Leucine supplementation of bovine mammary epithelial cells deprived of essential amino acids

Primary bovine mammary epithelial cells were serum-starved overnight and then cultured for 6 hours in DMEM-F12 lacking all essential amino acids, either alone or with leucine restored to 0.45 mM. Leucine is a branched-chain essential amino acid and a known activator of mTOR signalling, which controls protein synthesis including milk protein synthesis. Intracellular amino acids were measured by targeted LC-MS/MS.

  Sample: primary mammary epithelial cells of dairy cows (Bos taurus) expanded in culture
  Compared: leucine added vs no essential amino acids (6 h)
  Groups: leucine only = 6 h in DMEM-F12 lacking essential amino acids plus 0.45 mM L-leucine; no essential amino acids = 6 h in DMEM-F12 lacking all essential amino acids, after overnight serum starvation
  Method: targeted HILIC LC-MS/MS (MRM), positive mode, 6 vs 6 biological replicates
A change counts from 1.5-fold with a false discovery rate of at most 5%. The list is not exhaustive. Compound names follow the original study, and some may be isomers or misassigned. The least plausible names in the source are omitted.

Of 20 compounds tested, 1 was higher and 1 lower in “leucine only” than in “no essential amino acids”.

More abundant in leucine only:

| Name | Fold | Same direction in |
| --- | --- | --- |
| Leucine | 6.7-fold | 6/6 |

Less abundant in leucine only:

| Compound | Fold | Same direction in |
| --- | --- | --- |
| Tyrosine | 3.3-fold | 6/6 |

Leucine rises in supplemented cells and tyrosine drops about threefold. Tyrosine shares the large neutral amino acid transporter with leucine, so competition for uptake is a likely explanation.